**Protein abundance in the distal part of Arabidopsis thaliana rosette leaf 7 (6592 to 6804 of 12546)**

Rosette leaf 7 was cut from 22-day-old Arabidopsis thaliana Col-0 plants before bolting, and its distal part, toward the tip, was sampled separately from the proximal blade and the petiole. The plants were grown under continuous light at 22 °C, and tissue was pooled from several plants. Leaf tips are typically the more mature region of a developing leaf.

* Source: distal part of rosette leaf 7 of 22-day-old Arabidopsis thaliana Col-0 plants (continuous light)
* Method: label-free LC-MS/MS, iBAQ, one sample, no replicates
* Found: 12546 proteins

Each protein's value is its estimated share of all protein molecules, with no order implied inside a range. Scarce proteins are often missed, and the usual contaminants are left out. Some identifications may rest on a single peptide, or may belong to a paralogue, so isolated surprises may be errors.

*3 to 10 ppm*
* 5MMP Metalloendoproteinase 5-MMP
* AAO2 Indole-3-acetaldehyde oxidase
* ABCC2 ABC transporter C family member 2
* AEE9 Probable acyl-activating enzyme 9
* AGO2 Protein argonaute 2
* AHL3 AT-hook motif nuclear-localized protein 3
* ALA3 Phospholipid-transporting ATPase 3
* APUM24 Pumilio homolog 24
* ARI8 Probable E3 ubiquitin-protein ligase ARI8
* ASHR2 Histone-lysine N-methyltransferase ASHR2
* At1g02470 Polyketide cyclase/dehydrase and lipid transport superfamily protein
* At1g06070 BZIP domain-containing protein
* At1g06840 Probable LRR receptor-like serine/threonine-protein kinase At1g06840
* At1g09290 Uncharacterized protein At1g09290
* At1g12760 E3 ubiquitin-protein ligase At1g12760
* At1g25420 Uncharacterized protein At1g25420
* At1g26170 ARM repeat superfamily protein
* At1g26520 CobW C-terminal domain-containing protein
* At1g29030 Apoptosis inhibitory protein 5 (API5)
* At1g33230 TMPIT-like protein
* At1g50910 Uncharacterized protein At1g50910
* At1g51540 At1g51540
* At1g55265 Uncharacterized protein
* At1g61740 Sulfite exporter TauE/SafE family protein 2
* At1g71170 Probable 3-hydroxyisobutyrate dehydrogenase-like 2, mitochondrial
* At1g71900 Probable magnesium transporter NIPA4
* At1g72410 COP1-interacting protein-like protein
* At1g76200 NADH dehydrogenase [ubiquinone] 1 beta subcomplex subunit 2
* At1g76460 AT1G76460 protein
* At1g80170 Probable polygalacturonase At1g80170
* At2g04650 Uncharacterized protein
* At2g12475 Defensin-like protein 112
* At2g15590 Uncharacterized protein
* At2g16460 Uncharacterized protein
* At2g16930 50S ribosomal protein L27
* At2g19130 G-type lectin S-receptor-like serine/threonine-protein kinase At2g19130
* At2g19385 At2g19385
* At2g24350 RNA binding (RRM/RBD/RNP motifs) family protein
* At2g26680 Expressed protein
* At2g35900 Mal d 1-associated protein
* At2g36630 Sulfite exporter TauE/SafE family protein 4
* At2g40860/At2g40870 Protein kinase and PP2C-like domain-containing protein
* At2g43540 At2g43540
* At2g43620 Endochitinase At2g43620
* At2g46915 DUF3754 family protein, putative (DUF3754)
* At3g01800 Ribosome-recycling factor, chloroplastic
* At3g03010 peptidyl-tRNA hydrolase
* At3g03060 AAA+ ATPase domain-containing protein
* At3g03090 D-xylose-proton symporter-like 1
* At3g03340 Uncharacterized protein At3g03340
* At3g03560 Uncharacterized protein
* At3g03590 DM2 domain-containing protein
* At3g06330 RING/U-box superfamily protein
* At3g06610 DNA-binding enhancer protein-like protein
* At3g08960 ARM repeat superfamily protein
* At3g10780 Transmembrane emp24 domain-containing protein p24delta6
* AT3G12915
* At3g13700 RNA-binding (RRM/RBD/RNP motifs) family protein
* At3g13940 DNA binding / DNA-directed RNA polymerase
* At3g15940 Glycosyl transferase family 1 domain-containing protein
* At3g17340 ARM repeat superfamily protein
* At3g20300 Extracellular ligand-gated ion channel protein (DUF3537)
* At3g29170 (thale cress) hypothetical protein
* At3g51320 Pentatricopeptide repeat-containing protein At3g51320
* At3g56210 ARM repeat superfamily protein
* At3g57340 J domain-containing protein
* At4g00300 Malectin-like domain-containing protein
* At4g04614 At4g04614
* At4g10730 Uncharacterized protein AT4g10730
* At4g18372 Small nuclear ribonucleoprotein family protein
* At4g18460 D-aminoacyl-tRNA deacylase
* At4g25940 Putative clathrin assembly protein At4g25940
* At4g29400 Oxidoreductase/transition metal ion-binding protein (DUF3531)
* At4g36840 Uncharacterized protein At4g36840
* At5g10910 MraW methylase family protein
* At5g17510 Glutamine-rich protein
* At5g18250 Transmembrane protein
* At5g22120 Uncharacterized protein At5g22120
* At5g22140 FAD/NAD(P)-binding oxidoreductase family protein
* At5g22280 Peptidyl-prolyl cis-trans isomerase G
* At5g24340 3'-5' exonuclease domain-containing protein
* At5g27410 Branched-chain-amino-acid aminotransferase-like protein 2
* At5g32450 RRM domain-containing protein
* At5g37590 Tetratricopeptide repeat (TPR)-like superfamily protein
* At5g40670 Cystinosin homolog
* At5g48655 Putative RING zinc finger
* At5g51180 DUF676 domain-containing protein
* At5g51840 RAB6-interacting golgin
* At5g58190 YTH domain-containing family protein
* At5g58480 Glucan endo-1,3-beta-glucosidase 9
* At5g63440 UPF0235 protein At5g63440
* At5g63670 Transcription elongation factor SPT4 homolog 2
* At5g64830 Programmed cell death protein 2 C-terminal domain-containing protein
* At5g66810 CTLH domain-containing protein
* ATHB-6 Homeobox-leucine zipper protein ATHB-6
* ATJ16 Chaperone protein dnaJ 16
* ATP23 Mitochondrial inner membrane protease ATP23
* AUG3 AUGMIN subunit 3
* BOP1 Ribosome biogenesis protein BOP1 homolog
* BZIP29 bZIP transcription factor 29
* CAT9 Cationic amino acid transporter 9, chloroplastic
* CBP60C Calmodulin-binding protein 60 C
* CID7 Polyadenylate-binding protein-interacting protein 7
* CIPK12 CBL-interacting serine/threonine-protein kinase 12
* CIPK8 CBL-interacting serine/threonine-protein kinase 8
* CLC-G Putative chloride channel-like protein CLC-g
* COAE Dephospho-CoA kinase
* COR413PM1 Cold-regulated 413 plasma membrane protein 1
* CPK6 Calcium-dependent protein kinase 6
* CPK9 Calcium-dependent protein kinase 9
* CPL3 RNA polymerase II C-terminal domain phosphatase-like 3
* CPSF30 30-kDa cleavage and polyadenylation specificity factor 30
* CRCK3 Calmodulin-binding receptor-like cytoplasmic kinase 3
* CRS2B Chloroplastic group IIB intron splicing facilitator CRS2-B, chloroplastic
* CSLA1 Probable glucomannan 4-beta-mannosyltransferase 1
* CYP71A22 Cytochrome P450 71A22
* CYP71B11 Cytochrome P450 71B11
* CYP77A4 Cytochrome P450 77A4
* DIT2-2 Dicarboxylate transporter 2.2, chloroplastic
* DWA2 WD repeat-containing protein DWA2
* EAP3 Protein ENDOPLASMIC RETICULUM-ARRESTED PEN3
* EBP2 Probable rRNA-processing protein EBP2 homolog
* EDR1 Serine/threonine-protein kinase EDR1
* EEN Protein EIN6 ENHANCER
* ELF9
* EMB2756
* EMB2759
* EMB2769
* ESP3 Pre-mRNA-splicing factor ATP-dependent RNA helicase DEAH1
* ETG1 Mini-chromosome maintenance complex-binding protein
* FAD-OXR Berberine bridge enzyme-like 22
* FGT1 Protein FORGETTER 1
* FLA10 Fasciclin-like arabinogalactan protein 10
* GCP2 Gamma-tubulin complex component 2
* GK3 Guanylate kinase 3, chloroplastic
* GLC Acyltransferase GLAUCE
* GRP23 Pentatricopeptide repeat-containing protein At1g10270
* GSTF11 Glutathione S-transferase F11
* HIPP13 Heavy metal-associated isoprenylated plant protein 13
* HR4 RPW8-like protein 4
* HRD1A ERAD-associated E3 ubiquitin-protein ligase HRD1A
* HSFA1B Heat stress transcription factor A-1b
* HUA1 Zinc finger CCCH domain-containing protein 37
* IDN2 Protein INVOLVED IN DE NOVO 2
* INVB Probable alkaline/neutral invertase B
* IPT9 tRNA dimethylallyltransferase 9
* IRX10L Probable beta-1,4-xylosyltransferase IRX10L
* IRX12 Laccase-4
* IRX14 Beta-1,4-xylosyltransferase IRX14
* JJJ1 DNAJ protein JJJ1 homolog
* KCS11 3-ketoacyl-CoA synthase 11
* KCS19 3-ketoacyl-CoA synthase 19
* KPHMT2 3-methyl-2-oxobutanoate hydroxymethyltransferase 2, mitochondrial
* LPP3 Putative lipid phosphate phosphatase 3, chloroplastic
* LRK10L-1.4 LEAF RUST 10 DISEASE-RESISTANCE LOCUS RECEPTOR-LIKE PROTEIN KINASE-like 1.4
* MAP70.4 Microtubule-associated protein 70-4
* MGP4 UDP-D-xylose:L-fucose alpha-1,3-D-xylosyltransferase MGP4
* ML1 Protein MEI2-like 1
* MON1 Vacuolar fusion protein MON1 homolog
* MOT2 Molybdate transporter 2
* MPK2 Mitogen-activated protein kinase 2
* NDA2 Internal alternative NAD(P)H-ubiquinone oxidoreductase A2, mitochondrial
* NEDD1 Protein NEDD1
* NUP214 Nuclear pore complex protein NUP214
* NUP96 Nuclear pore complex protein NUP96
* OCP3 Protein OVEREXPRESSOR OF CATIONIC PEROXIDASE 3
* OFUT30 O-fucosyltransferase 30
* OFUT35 O-fucosyltransferase 35
* OFUT8 O-fucosyltransferase 8
* PAC Protein PALE CRESS, chloroplastic
* PAO2 Polyamine oxidase 2
* PAT08 Protein S-acyltransferase 8
* PBL19 Probable serine/threonine-protein kinase PBL19
* PBS1 Serine/threonine-protein kinase PBS1
* PER51 Peroxidase 51
* POB1 BTB/POZ domain-containing protein POB1
* PP2C42 Probable protein phosphatase 2C 42
* PPT2 Phosphoenolpyruvate/phosphate translocator 2, chloroplastic
* PRP38 Pre-mRNA-splicing factor 38
* PUP18 Probable purine permease 18
* PYL8 Abscisic acid receptor PYL8
* RER1 Protein RETICULATA-RELATED 1, chloroplastic
* RER1A Protein RER1A
* RFC1 Replication factor C subunit 1
* RNL tRNA ligase 1
* RNR2A Ribonucleoside-diphosphate reductase small chain A
* RRP5 rRNA biogenesis protein RRP5
* RSA1 Protein SHORT ROOT IN SALT MEDIUM 1
* rsgA Small ribosomal subunit biogenesis GTPase RsgA 1, mitochondrial
* RVE4 Protein REVEILLE 4
* S8H Scopoletin 8-hydroxylase
* SCPL10 Serine carboxypeptidase-like 10
* SCPL27 Serine carboxypeptidase-like 27
* SCPL9 Serine carboxypeptidase-like 9
* SDH7A Succinate dehydrogenase subunit 7A, mitochondrial
* SKIP16 F-box protein SKIP16
* SMXL2 Protein SMAX1-LIKE 2
* SRK2B Serine/threonine-protein kinase SRK2B
* SURF1 Surfeit locus protein 1
* SYD Chromatin structure-remodeling complex protein SYD
* TBL40 Protein trichome birefringence-like 40
* TIM21 Probable mitochondrial import inner membrane translocase subunit TIM21
* TIO Serine/threonine-protein kinase TIO
* TPS6 Alpha,alpha-trehalose-phosphate synthase [UDP-forming] 6
* TPS9 Probable alpha,alpha-trehalose-phosphate synthase [UDP-forming] 9
* TRN2 Protein TORNADO 2
* UBC23 Probable ubiquitin-conjugating enzyme E2 23
* UGT72D1 UDP-glycosyltransferase 72D1
* UGT85A5 UDP-glycosyltransferase 85A5
* VAMP724 Vesicle-associated membrane protein 724
* VCR Varicose-related protein
* WAT1 Protein WALLS ARE THIN 1
* WHY2 Single-stranded DNA-binding protein WHY2, mitochondrial